Tetrahydrocortisol glucuronide

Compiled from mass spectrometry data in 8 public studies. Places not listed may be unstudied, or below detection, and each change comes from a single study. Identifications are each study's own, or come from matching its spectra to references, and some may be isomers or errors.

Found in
- blood plasma (Homo sapiens) | 6 studies
- blood serum (Homo sapiens) | 2 studies
- urine (Homo sapiens) | 1 study